**Butyrate treatment and polar metabolites in mouse small intestinal epithelial (MSIE) cells**

Immortalized mouse small intestinal epithelial cells were cultured with or without 2 mM sodium butyrate for two days, and cell pellets were profiled by untargeted HILIC LC-MS/MS in negative ion mode. Butyrate is a short-chain fatty acid made by gut bacteria from dietary fibre. It is a major fuel for intestinal epithelium and also inhibits histone deacetylases, which broadly alters gene expression.

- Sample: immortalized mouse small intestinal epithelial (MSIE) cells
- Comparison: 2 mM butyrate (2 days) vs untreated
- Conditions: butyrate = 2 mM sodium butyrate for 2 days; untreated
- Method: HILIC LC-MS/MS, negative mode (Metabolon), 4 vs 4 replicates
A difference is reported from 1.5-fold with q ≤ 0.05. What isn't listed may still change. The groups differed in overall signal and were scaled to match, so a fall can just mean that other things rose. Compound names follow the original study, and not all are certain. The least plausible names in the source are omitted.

Of 35 compounds tested, 8 were higher and 3 lower in “butyrate” than in “untreated”.

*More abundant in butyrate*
Phosphoethanolamine: 15-fold, 4/4 agree; CDP-ethanolamine: 6-fold, 4/4 agree; myo-Inositol: 3.5-fold, 4/4 agree; Fumaric acid: 2.1-fold, 4/4 agree; N-Acetylaspartic acid: 1.8-fold, 4/4 agree; Succinic acid: 1.8-fold, 4/4 agree; UDP-glucose: 1.7-fold, 4/4 agree; Inositol 1-phosphate: 1.7-fold, 4/4 agree.

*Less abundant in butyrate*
Glucose: 1.8-fold, 2/2 agree; Glycerophosphoglycerol: 1.7-fold, 4/4 agree; 3-Hydroxyisovaleric acid: 1.5-fold, 4/4 agree.

The largest increases are in phosphoethanolamine and CDP-ethanolamine, successive intermediates of the CDP-ethanolamine (Kennedy) route to phosphatidylethanolamine. The TCA-cycle intermediates fumarate and succinate also rise, while intracellular glucose falls. Overall signal was about 1.8-fold higher in the butyrate-treated pellets before centring, so modest increases should be read with care.